**Metabolites annotated in chilled-stored seminal plasma of Gushi roosters (Gallus gallus) by HILIC LC-MS in negative ion mode**

Ejaculates from healthy 35-week-old Gushi roosters were pooled, diluted one-to-one with a semen extender and held at 4 °C in the dark for up to five days, as in liquid storage for artificial insemination. At several time points the sperm were removed by repeated centrifugation, and the cell-free seminal plasma was extracted with cold organic solvent and profiled by untargeted hydrophilic-interaction LC-MS. Identities rest on mass, fragmentation and database matching and are putative unless confirmed with standards.

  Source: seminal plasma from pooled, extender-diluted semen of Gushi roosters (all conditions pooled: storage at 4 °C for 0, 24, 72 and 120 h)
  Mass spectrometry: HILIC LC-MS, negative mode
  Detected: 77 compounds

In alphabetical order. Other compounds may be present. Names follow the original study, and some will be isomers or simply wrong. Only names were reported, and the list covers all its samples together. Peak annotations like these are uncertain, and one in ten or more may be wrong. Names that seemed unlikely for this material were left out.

  2-Aminoadipic acid
  2-Aminobutyric acid
  2-Hydroxybutyric acid
  3-Hydroxybutyric acid
  3-Ureidopropionic acid
  Acetoacetic acid
  Acetylglycine
  Adenine
  ADP
  Ala-Ala
  Ala-Arg
  Ala-Asp
  Alanine
  Arachidonic acid
  Asp-Val
  Aspartic acid
  Capric acid
  Caproic acid
  Caprylic acid
  CAR 12:0
  CAR 2:0
  Cer 18:1;O2/16:0
  Cholesterol sulfate
  Citric acid
  Cytidine
  Deoxycytidine
  Dimethylglycine
  Docosahexaenoic acid
  EPA
  FA 20:1
  FA 22:4
  Fructose
  Gluconic acid
  Glucose
  Glucuronic acid
  Glutamic acid
  Glutaric acid
  Glycerophosphoethanolamine
  Glycerophosphoric acid
  Heptadecanoic acid
  Hypotaurine
  Hypoxanthine
  Inosine
  Lactic acid
  Linoleic acid
  LPC 18:2
  LPC 22:6
  LPE 16:0
  LPE 18:1
  LPE 18:2
  Malic acid
  Mannose
  myo-Inositol
  Myristic acid
  N-Acetylaspartic acid
  N-Acetylneuraminic acid
  Oleic acid
  Palmitic acid
  Palmitoleic acid
  Pantothenic acid
  PE 16:0_18:2
  PE 18:0_18:1
  PE 38:4
  PE P-16:0/20:4
  Pentadecanoic acid
  Phosphoserine
  PI 38:4
  Proline
  Serine
  SM 34:1;O2
  Taurine
  Threonine
  Tryptophan
  Uric acid
  Uridine
  Valine
  Xanthine

The annotations cover several groups: purine breakdown products (hypoxanthine, xanthine, uric acid), ketone bodies and short-chain hydroxy acids, taurine and hypotaurine, free saturated and polyunsaturated fatty acids, and lysophospholipids. Because the semen was diluted with an extender whose recipe is not given, some sugars, organic acids or amino acids may come partly from the diluent rather than from the roosters.